**TG 44:1**

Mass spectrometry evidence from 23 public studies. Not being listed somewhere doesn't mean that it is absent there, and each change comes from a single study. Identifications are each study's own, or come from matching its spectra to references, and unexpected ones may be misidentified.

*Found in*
* blood plasma (Homo sapiens) | 5 studies
* heart (Mus musculus) | 2 studies
* whole body (Anopheles coluzzii with Plasmodium falciparum) | 1 study
* cultured cells (Chaetoceros tenuissimus) | 1 study
* Huh7 cells (Homo sapiens) | 1 study
* skeletal muscle (Homo sapiens) | 1 study
* heart left ventricle (Homo sapiens) | 1 study
* urine (Homo sapiens) | 1 study
* breast milk (Homo sapiens) | 1 study
* THP-1 macrophages (Homo sapiens) | 1 study
* esophageal squamous cell carcinoma cells (Homo sapiens) | 1 study
* OVCAR-8 cells (Homo sapiens) | 1 study
* blood serum (Homo sapiens) | 1 study
* monocyte-derived macrophages (Homo sapiens with Mycobacterium tuberculosis) | 1 study
* gastrocnemius muscle (Mus musculus) | 1 study
* brown adipose tissue (Mus musculus) | 1 study
* ovary (Mytilus edulis) | 1 study
* testis (Mytilus edulis) | 1 study
* ocean water column (microbial community) | 1 study

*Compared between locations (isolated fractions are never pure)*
* ovary vs testis, in Mytilus edulis: 4x higher (n=43)